Metabolites detected in chicken cecal contents by positive-mode LC-MS/MS

This page lists compounds identified by positive-ion LC-MS/MS in cecal contents from chickens sampled before and after heat stress. The chicken ceca are paired blind sacs where microbes ferment undigested feed. Their contents carry feed components, bile and other host secretions, and microbial metabolites. The names are reported for all samples together, without amounts.

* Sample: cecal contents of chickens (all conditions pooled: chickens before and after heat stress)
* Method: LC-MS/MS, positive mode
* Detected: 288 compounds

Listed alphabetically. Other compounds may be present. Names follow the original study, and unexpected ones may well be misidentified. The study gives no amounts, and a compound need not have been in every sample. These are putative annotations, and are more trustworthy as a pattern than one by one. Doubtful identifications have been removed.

* 1-Methyladenine
* 1-Methyladenosine
* 1-Methylguanine
* 1-Methylhistidine
* 2'-Deoxyinosine
* 2-Aminoadipic acid
* 2-Aminobutyric acid
* 3-Methylhistidine
* 4-Hydroxycinnamic acid
* 5'-Methylthioadenosine
* 5-Aminopentanoic acid
* Acetylglycine
* Adenosine
* Agmatine
* Ala-Arg
* Ala-Phe
* Ala-Val
* Anserine
* Arg-Asn
* Arg-Asp
* Arg-Glu
* Arg-His
* Arg-Leu
* Arg-Lys
* Arg-Met
* Arg-Phe
* Arg-Ser
* Arg-Thr
* Arginine
* Asn-Asn
* Asn-Leu
* Asn-Ser
* Asn-Trp
* Asp-Arg
* Asp-Ile
* Asp-Phe
* Asp-Tyr
* Betaine
* Biliverdin
* Biotin
* Cadaverine
* CAR 2:0
* CAR 3:0
* CAR 4:0
* CAR 4:0;OH
* CAR 5:0
* CAR 5:0;OH
* CAR 6:0
* CAR 8:0
* Carnitine
* Cholic acid
* Choline
* Creatinine
* Cyclo(Ala-Pro)
* Cyclo(Leu-Phe)
* Cyclo(Leu-Pro)
* Cyclo(Phe-Pro)
* Cyclo(Pro-Glu)
* Cyclo(Pro-Pro)
* Cyclo(Pro-Val)
* Cys-Gly
* Cytidine
* Cytosine
* Deoxyadenosine
* Deoxycytidine
* Desaminotyrosine
* Dimethylglycine
* Ergothioneine
* GABA
* gamma-Glu-Cys
* gamma-Glu-Phe
* Genistein
* Gln-Gly
* Gln-Ile
* Gln-Lys
* Gln-Phe
* Glu-Glu
* Glu-Gly
* Glu-His
* Glu-Ile
* Glu-Met
* Glu-Phe
* Glu-Ser
* Glucosamine
* Gly-Gln
* Gly-Glu
* Gly-Ile
* Gly-Lys
* Gly-Phe
* Gly-Thr
* Gly-Trp
* Gly-Tyr
* Glycerophosphocholine
* Guanine
* Guanosine
* His-Leu
* His-Phe
* His-Pro
* His-Tyr
* His-Val
* Histidine
* Ile-Arg
* Ile-Asn
* Ile-Gln
* Ile-Glu
* Ile-Gly
* Ile-His
* Ile-Ile
* Ile-Leu
* Ile-Lys
* Ile-Met
* Ile-Ser
* Ile-Thr
* Ile-Trp
* Imidazolepropionic acid
* Indole
* Indole-3-acetic acid
* Indole-3-carboxaldehyde
* Isoleucine
* Leu-Ala
* Leu-Arg
* Leu-Asn
* Leu-Asp
* Leu-Glu
* Leu-Gly
* Leu-Leu
* Leu-Met
* Leu-Phe
* Leu-Thr
* Leu-Trp
* Leu-Val
* Leucine
* LPC 14:0
* LPC 15:0
* LPC 16:0
* LPC 16:1
* LPC 18:1
* LPC 18:2
* LPC 18:3
* LPC 20:3
* LPC 20:4
* LPC 22:6
* LPC O-16:0
* LPE 16:1
* LPE 18:2
* LPE P-18:1
* Lys-Ala
* Lys-Gly
* Lys-Ile
* Lys-Leu
* Lys-Lys
* Lys-Met
* Lys-Phe
* Lys-Tyr
* Lys-Val
* Lysine
* Melibiose
* Met-Arg
* Met-Asn
* Met-Gln
* Met-Glu
* Met-Met
* Met-Phe
* Met-Ser
* Met-Thr
* Met-Trp
* Met-Tyr
* Methionine
* Methylguanidine
* MG 18:1
* MG 18:2
* N-Acetylaspartic acid
* N-Acetylgalactosamine
* N-Acetylglucosamine
* N-Acetylmethionine
* N-Acetylphenylalanine
* N-Acetylputrescine
* N-Acetyltyrosine
* N1-Acetylspermidine
* N2,N2-Dimethylguanosine
* N6,N6,N6-Trimethyllysine
* N6-Methyladenosine
* Nicotinamide
* NMN
* Oleoyl ethanolamide
* Ornithine
* Palmitoylethanolamide
* Phe-Ala
* Phe-Asn
* Phe-Glu
* Phe-Gly
* Phe-Ile
* Phe-Leu
* Phe-Lys
* Phe-Met
* Phe-Phe
* Phe-Pro
* Phe-Ser
* Phe-Thr
* Phe-Trp
* Phe-Tyr
* Phe-Val
* Phenethylamine
* Phenylacetylglycine
* Phenyllactic acid
* Phosphocholine
* Phosphoserine
* Picolinic acid
* Pipecolic acid
* Pro-Ala
* Pro-Arg
* Pro-Asn
* Pro-Asp
* Pro-Gln
* Pro-Glu
* Pro-Hyp
* Pro-Ile
* Pro-Leu
* Pro-Met
* Pro-Phe
* Pro-Ser
* Pro-Trp
* Pro-Tyr
* Pro-Val
* Putrescine
* Pyridoxal
* Pyridoxine
* Pyroglutamic acid
* Riboflavin
* Ser-Arg
* Ser-Gln
* Ser-Glu
* Ser-Leu
* Ser-Lys
* Ser-Phe
* Ser-Pro
* Ser-Ser
* Ser-Trp
* Serine
* Taurolithocholic acid
* Thiamine
* Thr-Arg
* Thr-Asp
* Thr-Glu
* Thr-His
* Thr-Ile
* Thr-Leu
* Thr-Phe
* Thr-Ser
* Thr-Thr
* Thr-Tyr
* Thymine
* Trp-Asp
* Trp-Glu
* Trp-Ile
* Trp-Met
* Trp-Phe
* Trp-Pro
* Trp-Ser
* Trp-Thr
* Trp-Tyr
* Trp-Val
* Tryptophan
* Tyr-Asp
* Tyr-Glu
* Tyr-Gly
* Tyr-His
* Tyr-Leu
* Tyr-Lys
* Tyr-Met
* Tyr-Phe
* Tyr-Pro
* Tyr-Ser
* Tyr-Thr
* Tyr-Tyr
* Tyramine
* Tyrosine
* Urocanic acid
* Val-Arg
* Val-Glu
* Val-His
* Val-Ile
* Val-Leu
* Val-Trp
* Val-Tyr
* Valine
* Vanillic acid
* Xanthurenic acid

Biliverdin, the main bile pigment of birds, appears alongside the taurine-conjugated bile acid taurolithocholic acid, consistent with the taurine conjugation typical of chicken bile. Microbial products are prominent, including cyclic dipeptides (diketopiperazines), the amines cadaverine, putrescine, tyramine and phenethylamine, and tryptophan derivatives such as indole, indole-3-acetic acid and indole-3-carboxaldehyde. The soy isoflavone genistein and a series of short-chain acylcarnitines are also detected.